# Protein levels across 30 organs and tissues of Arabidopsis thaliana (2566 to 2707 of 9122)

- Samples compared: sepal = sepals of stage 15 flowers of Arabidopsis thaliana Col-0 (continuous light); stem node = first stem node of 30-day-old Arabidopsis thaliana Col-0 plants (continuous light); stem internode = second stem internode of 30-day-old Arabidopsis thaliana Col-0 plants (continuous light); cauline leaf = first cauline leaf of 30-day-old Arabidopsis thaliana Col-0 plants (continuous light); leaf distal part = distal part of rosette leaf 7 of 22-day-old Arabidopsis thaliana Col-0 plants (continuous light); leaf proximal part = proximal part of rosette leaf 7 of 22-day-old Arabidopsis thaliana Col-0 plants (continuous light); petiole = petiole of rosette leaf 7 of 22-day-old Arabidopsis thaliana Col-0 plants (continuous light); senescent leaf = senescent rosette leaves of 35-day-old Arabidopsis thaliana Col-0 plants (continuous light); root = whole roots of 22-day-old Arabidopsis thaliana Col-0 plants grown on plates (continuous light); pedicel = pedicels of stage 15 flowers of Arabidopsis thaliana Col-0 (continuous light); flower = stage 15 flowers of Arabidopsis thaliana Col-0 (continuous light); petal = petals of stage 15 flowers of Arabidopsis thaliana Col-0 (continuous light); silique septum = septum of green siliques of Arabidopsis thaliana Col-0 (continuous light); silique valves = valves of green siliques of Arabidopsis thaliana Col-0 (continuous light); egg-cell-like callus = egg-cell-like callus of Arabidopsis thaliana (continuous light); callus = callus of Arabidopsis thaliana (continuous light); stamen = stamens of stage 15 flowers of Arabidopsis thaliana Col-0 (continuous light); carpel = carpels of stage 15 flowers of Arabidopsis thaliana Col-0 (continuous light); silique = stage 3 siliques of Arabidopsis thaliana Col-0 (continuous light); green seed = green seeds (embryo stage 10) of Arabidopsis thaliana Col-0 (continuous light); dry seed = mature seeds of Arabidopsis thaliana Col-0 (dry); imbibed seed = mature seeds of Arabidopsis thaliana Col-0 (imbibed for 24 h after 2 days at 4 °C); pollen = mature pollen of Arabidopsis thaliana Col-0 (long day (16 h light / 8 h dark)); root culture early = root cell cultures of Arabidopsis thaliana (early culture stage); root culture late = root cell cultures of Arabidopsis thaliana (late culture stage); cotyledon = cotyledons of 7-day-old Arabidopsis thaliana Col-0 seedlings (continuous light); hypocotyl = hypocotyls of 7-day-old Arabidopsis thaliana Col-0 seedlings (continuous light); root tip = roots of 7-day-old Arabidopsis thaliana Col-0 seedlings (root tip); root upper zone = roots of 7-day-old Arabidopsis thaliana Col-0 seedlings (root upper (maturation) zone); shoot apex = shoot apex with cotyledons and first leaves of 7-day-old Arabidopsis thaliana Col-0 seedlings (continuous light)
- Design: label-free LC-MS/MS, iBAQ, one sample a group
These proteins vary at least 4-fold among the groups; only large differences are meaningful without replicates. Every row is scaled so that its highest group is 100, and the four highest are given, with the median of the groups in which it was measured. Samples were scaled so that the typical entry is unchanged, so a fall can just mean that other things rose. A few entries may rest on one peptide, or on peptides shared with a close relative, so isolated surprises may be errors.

- AT3G61820 — hypocotyl (100), pedicel (88), petiole (79), leaf proximal part (78), median of 30 (35)
- AT5G25757 — imbibed seed (100), egg-cell-like callus (84), dry seed (73), pollen (63), median of 30 (31)
- NAGLU, Alpha-N-acetylglucosaminidase — dry seed (100), imbibed seed (89), silique septum (37), green seed (28), median of 30 (5)
- GAE1, UDP-glucuronate 4-epimerase 1 — pollen (100), stamen (23), petiole (20), pedicel (18), median of 30 (7)
- AT4G12520 — root tip (100), root upper zone (61), root (49), stem node (1), median of 9 (1)
- REC2, Protein REDUCED CHLOROPLAST COVERAGE 2 — cotyledon (100), shoot apex (88), leaf distal part (65), leaf proximal part (45), median of 30 (5)
- At5g11560, ER membrane protein complex subunit 1 — pollen (100), root upper zone (57), root tip (53), stamen (52), median of 30 (34)
- PCMP-E54, Pentatricopeptide repeat-containing protein At1g26900, mitochondrial — imbibed seed (100), dry seed (7), green seed (5), pollen (3), median of 29 (<1)
- PDCB1, PLASMODESMATA CALLOSE-BINDING PROTEIN 1 — stem node (100), carpel (93), cotyledon (84), hypocotyl (78), median of 29 (41)
- LYM2, LysM domain-containing GPI-anchored protein 2 — senescent leaf (100), dry seed (98), imbibed seed (86), leaf proximal part (74), median of 30 (25)
- PAO, Pheophorbide a oxygenase, chloroplastic — senescent leaf (100), silique valves (75), imbibed seed (69), dry seed (54), median of 30 (13)
- At1g44835, YbaK/aminoacyl-tRNA synthetase-associated domain-containing protein — pollen (100), root culture early (31), egg-cell-like callus (29), pedicel (27), median of 30 (19)
- At3g03980, NADPH-dependent aldehyde reductase-like protein, chloroplastic — pollen (100), cauline leaf (42), egg-cell-like callus (40), leaf proximal part (32), median of 30 (18)
- PP2AA1, Serine/threonine-protein phosphatase 2A 65 kDa regulatory subunit A alpha isoform — pollen (100), egg-cell-like callus (57), sepal (42), stamen (41), median of 30 (28)
- PDIL5-1, Protein disulfide-isomerase 5-1 — pollen (100), dry seed (27), imbibed seed (27), stamen (24), median of 30 (13)
- CYP71B31, Cytochrome P450 71B31 — silique septum (100), petal (26), stamen (4), flower (3), median of 30 (<1)
- CML49, Probable calcium-binding protein CML49 — pollen (100), dry seed (28), silique (22), callus (17), median of 30 (12)
- At1g75680, Endoglucanase 10 — stem internode (100), stem node (69), petiole (57), pedicel (55), median of 30 (24)
- NET2D, Protein NETWORKED 2D — pollen (100), stamen (16), egg-cell-like callus (10), stem internode (9), median of 30 (1)
- GAUT7, Probable galacturonosyltransferase 7 — pollen (100), stamen (23), petiole (10), petal (10), median of 30 (5)
- IBR3, Probable acyl-CoA dehydrogenase IBR3 — pollen (100), silique valves (98), imbibed seed (82), silique septum (57), median of 30 (14)
- WPP2, WPP domain-containing protein 2 — pollen (100), imbibed seed (73), green seed (70), root upper zone (69), median of 30 (43)
- At4g24340, At4g24340 — callus (100), senescent leaf (39), root (34), root tip (12), median of 30 (1)
- CLPP2, ATP-dependent Clp protease proteolytic subunit 2, mitochondrial — pollen (100), dry seed (84), silique septum (57), senescent leaf (54), median of 30 (28)
- At2g35040, MGS-like domain-containing protein — root culture late (100), root culture early (98), cotyledon (70), callus (63), median of 30 (32)
- SPMS, Spermine synthase — silique valves (100), silique septum (81), stem node (47), root culture late (42), median of 30 (19)
- At5g53230, KIB1-4 beta-propeller domain-containing protein — root culture early (100), root culture late (95), egg-cell-like callus (24), dry seed (2), median of 19 (<1)
- At1g51240, F11M15.10 protein — pollen (100), stamen (23), flower (4), green seed (3), median of 16 (<1)
- CYP28, Peptidyl-prolyl cis-trans isomerase CYP28, chloroplastic — cauline leaf (100), silique valves (96), senescent leaf (79), leaf proximal part (72), median of 30 (19)
- PME63, Putative pectinesterase 63 — pollen (100), green seed (<1), stamen (<1), cauline leaf (<1), median of 16 (<1)
- EMB2761, Threonine--tRNA ligase, chloroplastic/mitochondrial 2 — cotyledon (100), shoot apex (62), leaf distal part (50), leaf proximal part (49), median of 30 (6)
- At3g44330, Nicalin — imbibed seed (100), pollen (83), root tip (78), stamen (74), median of 30 (46)
- At3g05950, Germin-like protein subfamily 1 member 7 — senescent leaf (100), stem node (48), leaf proximal part (45), silique valves (40), median of 23 (5)
- Mge1, GrpE protein homolog 1, mitochondrial — root culture early (100), root culture late (53), root tip (16), egg-cell-like callus (14), median of 30 (5)
- RPS21C, Small ribosomal subunit protein eS21y — green seed (100), imbibed seed (99), root tip (63), shoot apex (51), median of 30 (30)
- At1g54530, EF-hand domain-containing protein — pollen (100), stamen (26), flower (6), petal (5), median of 23 (<1)
- PAT1, Anthranilate phosphoribosyltransferase, chloroplastic — senescent leaf (100), cauline leaf (86), leaf distal part (71), leaf proximal part (69), median of 30 (22)
- SYP22, Syntaxin-22 — pollen (100), stamen (47), stem internode (44), cotyledon (41), median of 30 (22)
- GSTL2, Glutathione S-transferase L2, chloroplastic — cotyledon (100), cauline leaf (78), leaf distal part (67), leaf proximal part (63), median of 30 (9)
- SRG1, Protein SRG1 — silique valves (100), senescent leaf (55), silique septum (43), sepal (31), median of 30 (2)
- PAP13, Probable plastid-lipid-associated protein 13, chloroplastic — senescent leaf (100), cotyledon (76), leaf proximal part (70), dry seed (66), median of 30 (22)
- SPH3, S-protein homolog 3 — hypocotyl (100), senescent leaf (97), stamen (22), carpel (6), median of 21 (3)
- MGL, Methionine gamma-lyase — callus (100), stamen (51), petal (37), green seed (30), median of 30 (2)
- MS3, 5-methyltetrahydropteroyltriglutamate--homocysteine methyltransferase 3, chloroplastic — pollen (100), silique valves (32), stem internode (27), stamen (22), median of 30 (6)
- NADP-ME4, NADP-dependent malic enzyme 4, chloroplastic — green seed (100), pollen (57), root tip (46), root (41), median of 30 (16)
- CPK3, Calcium-dependent protein kinase 3 — root tip (100), cauline leaf (87), callus (84), stem node (80), median of 30 (59)
- PHB6, Prohibitin-6, mitochondrial — imbibed seed (100), egg-cell-like callus (98), callus (93), root culture late (91), median of 30 (39)
- NCL, Sodium/calcium exchanger NCL — cauline leaf (100), cotyledon (97), leaf distal part (83), silique valves (82), median of 30 (51)
- ENODL17, Early nodulin-like protein 17 — cotyledon (100), silique valves (92), stem node (70), petal (69), median of 30 (44)
- RPL9D, Large ribosomal subunit protein uL6x — root tip (100), pollen (98), root upper zone (88), root (57), median of 30 (19)
- At2g21960, Expressed protein — cauline leaf (100), cotyledon (79), shoot apex (49), leaf distal part (48), median of 30 (7)
- DMP1, Protein DMP1 — silique septum (100), silique valves (62), senescent leaf (29), dry seed (25), median of 12 (1)
- At4g39150, AT4g39150/T22F8_50 — pollen (100), sepal (50), leaf proximal part (45), stamen (44), median of 30 (31)
- At5g42570, Endoplasmic reticulum transmembrane protein — dry seed (100), imbibed seed (70), pollen (38), pedicel (32), median of 30 (16)
- HSP17.6B, 17.6 kDa class I heat shock protein 2 — dry seed (100), imbibed seed (53), stem node (<1), pollen (<1), median of 12 (<1)
- RPL24A, Large ribosomal subunit protein eL24z — root culture early (100), pedicel (46), carpel (34), root culture late (32), median of 30 (16)
- AT3G23700 — cotyledon (100), shoot apex (63), leaf distal part (62), cauline leaf (61), median of 30 (7)
- STR2, Thiosulfate/3-mercaptopyruvate sulfurtransferase 2 — dry seed (100), silique valves (73), green seed (66), stem node (57), median of 30 (34)
- PPC3-1.2, Probable protein phosphatase 2C 20 — leaf distal part (100), petiole (89), cauline leaf (86), root upper zone (83), median of 30 (28)
- UGT72B1, UDP-glycosyltransferase 72B1 — silique valves (100), stem internode (77), stem node (70), silique septum (68), median of 30 (30)
- At4g16800, Probable enoyl-CoA hydratase 2, mitochondrial — imbibed seed (100), dry seed (85), green seed (23), sepal (23), median of 30 (11)
- SMT1, Cycloartenol-C-24-methyltransferase — root culture early (100), root tip (91), egg-cell-like callus (73), cotyledon (70), median of 30 (32)
- At5g64130, (thale cress) hypothetical protein — pollen (100), silique (33), pedicel (23), root culture early (18), median of 30 (7)
- LAC12, Laccase-12 — stem internode (100), stem node (87), silique septum (64), silique valves (18), median of 25 (<1)
- AT5G46890 — root upper zone (100), root tip (92), root (39), dry seed (6), median of 12 (<1)
- At2g37370, Centrosomal protein of 135 kDa-like protein — pollen (100), stamen (8), flower (2), sepal (1), median of 29 (<1)
- At4g05090, Putative 3'(2'),5'-bisphosphate nucleotidase, mitochondrial — cotyledon (100), cauline leaf (20), leaf proximal part (19), leaf distal part (17), median of 30 (3)
- RPS26C, Small ribosomal subunit protein eS26x — pollen (100), green seed (95), root tip (49), pedicel (48), median of 30 (19)
- At4g15545, Uncharacterized protein At4g15545 — cotyledon (100), cauline leaf (52), shoot apex (51), leaf proximal part (49), median of 29 (11)
- RPL7A, Large ribosomal subunit protein uL30z — root culture early (100), root culture late (58), root tip (27), egg-cell-like callus (26), median of 30 (5)
- SSL8, Protein STRICTOSIDINE SYNTHASE-LIKE 8 — root upper zone (100), root (76), pollen (57), root tip (53), median of 30 (3)
- ENO3, Cytosolic enolase 3 — pollen (100), egg-cell-like callus (50), root culture early (42), stamen (38), median of 30 (24)
- GH3.3, Indole-3-acetic acid-amido synthetase GH3.3 — callus (100), silique septum (34), root culture late (20), silique valves (14), median of 30 (1)
- OMTF3 — root (100), senescent leaf (88), root upper zone (43), root culture late (42), median of 30 (1)
- At1g75030, TLP-3 — pollen (100), stamen (33), flower (4), leaf distal part (4), median of 20 (2)
- At5g27760, (thale cress) hypothetical protein — imbibed seed (100), root culture early (45), root culture late (36), egg-cell-like callus (33), median of 30 (9)
- At2g45640, Histone deacetylase complex subunit SAP18 — silique (100), callus (95), egg-cell-like callus (83), root culture early (79), median of 30 (42)
- PGM48, Plastoglobule-localized metallopeptidase 48, chloroplastic — cotyledon (100), sepal (13), silique septum (13), silique valves (10), median of 30 (1)
- UGE4, UDP-glucose 4-epimerase 4 — pollen (100), root tip (48), stamen (42), root culture late (37), median of 30 (14)
- At1g29040, 50S ribosomal protein L34 — imbibed seed (100), dry seed (72), green seed (48), pollen (42), median of 30 (15)
- RPL18, Large ribosomal subunit protein uL18c — leaf distal part (100), shoot apex (95), cotyledon (94), leaf proximal part (83), median of 29 (20)
- PPD3, PsbP domain-containing protein 3, chloroplastic — cotyledon (100), silique valves (79), cauline leaf (69), leaf proximal part (63), median of 29 (10)
- At3g11400, Eukaryotic translation initiation factor 3 subunit like protein — pollen (100), root culture early (88), dry seed (64), green seed (57), median of 30 (34)
- At4g29120, Probable 3-hydroxyisobutyrate dehydrogenase-like 1, mitochondrial — imbibed seed (100), dry seed (95), green seed (87), leaf proximal part (85), median of 30 (37)
- P4H2, Prolyl 4-hydroxylase 2 — root tip (100), root upper zone (62), pollen (45), root (38), median of 30 (17)
- NMT2, Phosphoethanolamine N-methyltransferase 2 — root (100), root upper zone (95), cotyledon (87), leaf distal part (82), median of 30 (22)
- At1g14960, (thale cress) hypothetical protein — root upper zone (100), root (83), root tip (78), dry seed (4), median of 20 (1)
- TPS7, Probable alpha,alpha-trehalose-phosphate synthase [UDP-forming] 7 — pollen (100), cotyledon (52), egg-cell-like callus (45), leaf proximal part (43), median of 30 (25)
- ECH2, Enoyl-CoA hydratase 2, peroxisomal — pollen (100), imbibed seed (65), silique valves (63), silique septum (59), median of 30 (25)
- At3g08860, Alanine--glyoxylate aminotransferase 2 homolog 3, mitochondrial — green seed (100), dry seed (21), imbibed seed (17), root upper zone (17), median of 30 (1)
- CAO, Signal recognition particle 43 kDa protein, chloroplastic — cotyledon (100), shoot apex (90), leaf distal part (74), leaf proximal part (52), median of 30 (5)
- At2g18110, Elongation factor 1-delta 2 — root culture early (100), root culture late (75), pollen (67), root (47), median of 30 (36)
- At5g36230, ARM repeat superfamily protein — pollen (100), root culture early (64), cotyledon (51), shoot apex (50), median of 30 (32)
- AXY4L, xyloglucan O-acetyltransferase 2 — pollen (100), dry seed (5), stamen (4), senescent leaf (3), median of 30 (<1)
- rpoA, DNA-directed RNA polymerase subunit alpha — shoot apex (100), cotyledon (94), leaf proximal part (56), leaf distal part (55), median of 30 (9)
- At3g60340, Palmitoyl-protein thioesterase 1 — dry seed (100), imbibed seed (81), green seed (57), pollen (56), median of 30 (23)
- At3g04150, Putative germin-like protein subfamily 1 member 2 — imbibed seed (100), green seed (62), dry seed (27), silique septum (2), median of 12 (<1)
- PLDDELTA, Phospholipase D delta — silique valves (100), dry seed (87), imbibed seed (86), senescent leaf (76), median of 30 (34)
- At5g53140, Probable protein phosphatase 2C 76 — pollen (100), stem node (66), stem internode (55), cotyledon (51), median of 30 (32)
- NAGK, Acetylglutamate kinase, chloroplastic — cauline leaf (100), cotyledon (77), root culture late (76), shoot apex (74), median of 30 (42)
- At1g76010, Uncharacterized protein At1g76010 — pollen (100), stem internode (70), cotyledon (44), stamen (43), median of 30 (34)
- IMPL1, Phosphatase IMPL1, chloroplastic — leaf proximal part (100), cauline leaf (87), cotyledon (81), leaf distal part (67), median of 30 (14)
- FPS1, Farnesyl pyrophosphate synthase 1, mitochondrial — cauline leaf (100), sepal (45), pedicel (39), pollen (36), median of 30 (20)
- SDR3a, Short-chain dehydrogenase reductase 3a — callus (100), root upper zone (75), root (59), cauline leaf (31), median of 28 (6)
- ERF1-2, Eukaryotic peptide chain release factor subunit 1-2 — dry seed (100), root culture early (99), pollen (90), cotyledon (84), median of 30 (51)
- At2g25970, K Homology domain-containing protein — root culture early (100), root culture late (92), callus (79), dry seed (75), median of 30 (39)
- PURA1, Transcription factor Pur-alpha 1 — leaf proximal part (100), silique septum (85), cauline leaf (82), senescent leaf (78), median of 30 (41)
- RTNLB4, Reticulon-like protein B4 — green seed (100), root culture early (56), silique (49), carpel (45), median of 30 (29)
- FAD3, Acyl-lipid omega-3 desaturase (cytochrome b5), endoplasmic reticulum — green seed (100), pollen (11), silique (10), root tip (10), median of 28 (2)
- PHB2, Prohibitin-2, mitochondrial — egg-cell-like callus (100), senescent leaf (81), pollen (61), leaf proximal part (51), median of 30 (33)
- FAE1, 3-ketoacyl-CoA synthase 18 — green seed (100), imbibed seed (1), dry seed (<1), silique valves (<1), median of 29 (<1)
- CBSCBSPB4 — pollen (100), cauline leaf (24), stamen (22), senescent leaf (21), median of 30 (8)
- AMT1-4, Ammonium transporter 1 member 4 — pollen (100), stamen (14), flower (2), shoot apex (1), median of 16 (<1)
- At3g06035, Uncharacterized GPI-anchored protein At3g06035 — stem node (100), silique septum (76), stem internode (58), silique valves (47), median of 27 (18)
- PGRL1B, PGR5-like protein 1B, chloroplastic — silique valves (100), silique septum (67), senescent leaf (57), cauline leaf (51), median of 29 (14)
- VSR1, Vacuolar-sorting receptor 1 — green seed (100), imbibed seed (77), dry seed (62), silique valves (27), median of 30 (15)
- PVA12, Vesicle-associated protein 1-2 — pollen (100), imbibed seed (95), petal (46), stem node (45), median of 30 (24)
- PIMT2, Protein-L-isoaspartate O-methyltransferase 2 — dry seed (100), imbibed seed (76), green seed (5), root (3), median of 29 (<1)
- GLTP1, Glycolipid transfer protein 1 — pollen (100), pedicel (45), sepal (43), stamen (41), median of 30 (22)
- OPR3, 12-oxophytodienoate reductase 3 — petiole (100), senescent leaf (93), silique septum (81), leaf distal part (76), median of 30 (35)
- At5g40020, Thaumatin-like protein — stem internode (100), stem node (86), silique septum (71), silique valves (40), median of 27 (4)
- At5g66420, AT5g66420/K1F13_7 — stem node (100), stem internode (95), dry seed (93), imbibed seed (92), median of 30 (37)
- AMI1, Amidase 1 — cauline leaf (100), leaf proximal part (99), silique septum (71), cotyledon (70), median of 30 (21)
- At4g39130, Uncharacterized protein — dry seed (100), imbibed seed (54), silique (<1), stamen (<1), median of 8 (<1)
- At5g40155, Defensin-like protein 313 — pollen (100), stamen (5), flower (2), petal (<1), median of 10 (<1)
- PNP1, Polyribonucleotide nucleotidyltransferase 1, chloroplastic — shoot apex (100), cotyledon (88), leaf distal part (72), cauline leaf (69), median of 30 (13)
- COX15, Heme A synthase COX15 — leaf distal part (100), leaf proximal part (56), cotyledon (41), cauline leaf (41), median of 30 (4)
- At2g15010, Probable thionin-2.3 — dry seed (100), imbibed seed (78), green seed (32), hypocotyl (2), median of 8 (1)
- At2g33845, Expressed protein — callus (100), leaf proximal part (88), pollen (83), imbibed seed (75), median of 30 (43)
- SMT2, 24-methylenesterol C-methyltransferase 2 — root tip (100), leaf distal part (92), silique (83), pedicel (78), median of 30 (52)
- FKBP53, Peptidyl-prolyl cis-trans isomerase FKBP53 — root culture early (100), root culture late (56), dry seed (47), callus (41), median of 30 (5)
- At3g26760, Alcohol dehydrogenase-like protein — callus (100), hypocotyl (23), root upper zone (23), root culture early (12), median of 29 (2)
- PAE12, Pectin acetylesterase 12 — silique septum (100), silique valves (65), stamen (44), petiole (42), median of 30 (19)
- At1g76020, Thioredoxin-like fold domain-containing protein — silique valves (100), senescent leaf (64), silique septum (47), stem node (35), median of 30 (8)
- AT1G20220 — pollen (100), root upper zone (56), callus (46), root culture early (46), median of 30 (29)
- At1g23500, GDSL esterase/lipase At1g23500 — pollen (100), stamen (25), flower (4), petal (4), median of 12 (2)
- RTNLB3, Reticulon-like protein B3 — stem internode (100), root culture early (95), petiole (88), leaf distal part (83), median of 30 (44)
- BOLA4, Protein BOLA4, chloroplastic/mitochondrial — cauline leaf (100), cotyledon (100), leaf distal part (72), leaf proximal part (59), median of 30 (22)
- RPT5A, 26S proteasome regulatory subunit 6A homolog A — pollen (100), dry seed (80), egg-cell-like callus (80), root upper zone (76), median of 30 (47)
- At5g45670, GDSL esterase/lipase At5g45670 — silique (100), carpel (67), flower (37), sepal (37), median of 29 (11)
- At5g44400, Berberine bridge enzyme-like 26 — callus (100), petiole (46), stem node (46), root (43), median of 30 (2)
- JAL10, Jacalin-related lectin 10 — root tip (100), root (52), root upper zone (17), root culture late (5), median of 26 (<1)